**Sphingolipid species in untreated, uninfected human AGS gastric carcinoma cells**

AGS is a human gastric adenocarcinoma cell line and is used here as the uninfected counterpart of an Epstein-Barr virus-infected derivative. Lipids were extracted from pelleted cells with methyl tert-butyl ether and measured by reversed-phase liquid chromatography-mass spectrometry in positive ion mode. The reported species are ceramides, hexosylceramides, dihexosylceramides and sphingomyelins.

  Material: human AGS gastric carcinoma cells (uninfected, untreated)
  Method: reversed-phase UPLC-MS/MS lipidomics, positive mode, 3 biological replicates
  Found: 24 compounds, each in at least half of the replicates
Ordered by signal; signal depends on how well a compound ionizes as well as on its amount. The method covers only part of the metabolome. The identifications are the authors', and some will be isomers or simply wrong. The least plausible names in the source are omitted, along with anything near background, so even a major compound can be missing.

  Cer 18:1;O2/16:0
  HexCer 18:1;O2/16:0
  SM 38:1;O2
  Hex2Cer 18:1;O2/16:0
  Cer 18:1;O2/14:0
  Cer 18:1;O2/22:0
  Cer 18:1;O2/24:1
  Cer 18:1;O2/18:0
  Cer 18:1;O2/24:0
  SM 40:2;2O
  Cer 18:2;O2/16:0
  HexCer 18:2;O2/16:0
  Cer 17:1;O2/16:0
  Cer 18:1;O2/22:1
  Cer 18:1;O2/24:2
  Cer 18:1;O2/20:0
  HexCer 18:1;O2/22:0
  Cer 18:1;O2/23:0
  Hex2Cer 18:1;O2/24:1
  HexCer 18:1;O2/24:1
  HexCer 18:1;O2/14:0
  Cer 18:1;O2/26:0;O
  Hex2Cer 18:1;O2/24:0
  HexCer 18:1;O2/24:0

Ceramide d18:1/16:0 gives the strongest signal, followed by the matching hexosylceramide and SM 38:1; C16 acyl chains dominate the ceramides and glycosylceramides. Ionization efficiency differs between lipid classes, so intensities are best compared within a class rather than across classes.